Title: SM 18:1;O2/22:1

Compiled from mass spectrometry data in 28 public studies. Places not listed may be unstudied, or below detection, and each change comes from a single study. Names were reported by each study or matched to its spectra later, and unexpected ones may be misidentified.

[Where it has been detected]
- blood serum (Homo sapiens)  4 studies
- blood plasma (Homo sapiens)  2 studies
- blood plasma (Mus musculus)  2 studies
- blood serum (Sus scrofa)  2 studies
- blood (Homo sapiens)  1 study
- liver (Homo sapiens)  1 study
- MT-4 cells (Homo sapiens)  1 study
- HEK293T cells (Homo sapiens)  1 study
- HEC-1-B cells (Homo sapiens)  1 study
- 786-O xenograft tumor (Homo sapiens with Mus musculus)  1 study
- cortical organoids (Homo sapiens)  1 study
- blood plasma (Homo sapiens with Trypanosoma brucei)  1 study
- uterine fluid (Homo sapiens)  1 study
- meningioma (Homo sapiens)  1 study
- OVCAR-8 cells (Homo sapiens)  1 study
- EO771 cells (Mus musculus)  1 study
- skin wound (Mus musculus)  1 study
- spleen B cells (Mus musculus)  1 study
- skin (Mus musculus)  1 study
- colon (Mus musculus)  1 study
- C2C12 cells (Mus musculus)  1 study
- milk (Mus musculus)  1 study
- retina (Mus musculus)  1 study
- blood serum (Rattus norvegicus)  1 study

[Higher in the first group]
- palmitoleic acid (5 µM, 2 days) vs DMSO [mouse EO771 breast cancer cells]: 1.9-fold (n=3)